# Plasma lysophosphatidylethanolamines in adults admitted with community-acquired pneumonia versus other hospitalized patients

Plasma collected at hospital admission from adults with radiologically confirmed acute community-acquired pneumonia was compared with plasma from adults admitted with other conditions. The controls were a mixed group that included patients without infection, patients with infections outside the lungs, and patients with respiratory tract infections that were not pneumonia. Lipids were profiled by reversed-phase liquid chromatography-mass spectrometry in negative ion mode. Lysophosphatidylethanolamines are single-chain phospholipids produced when phospholipases remove one fatty acid from phosphatidylethanolamine.

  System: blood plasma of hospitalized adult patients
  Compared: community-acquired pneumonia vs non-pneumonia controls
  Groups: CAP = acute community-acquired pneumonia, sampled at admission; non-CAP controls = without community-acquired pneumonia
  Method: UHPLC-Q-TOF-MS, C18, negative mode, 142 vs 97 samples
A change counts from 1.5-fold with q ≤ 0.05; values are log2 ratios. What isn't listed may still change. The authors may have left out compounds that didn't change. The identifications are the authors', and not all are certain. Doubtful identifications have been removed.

Of 5 compounds tested, none was higher and 5 lower in “CAP” than in “non-CAP controls”.

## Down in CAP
LPE 18:2: -1.4, q=4e-21; LPE 20:4: -1.3, q=7e-20; LPE 22:6: -1.3, q=9e-19; LPE 16:0: -1.2, q=3e-24; LPE 18:0: -0.9, q=6e-16.

All five lysophosphatidylethanolamine species are lower in pneumonia, by about two- to threefold, whether they carry a saturated chain (16:0, 18:0) or a polyunsaturated one (18:2, 20:4, 22:6). These lipids were preselected as features that separate the groups, so they are not a full survey of plasma lipids. The control group mixes several kinds of illness, so the contrast is pneumonia against other acutely ill patients, not against healthy people.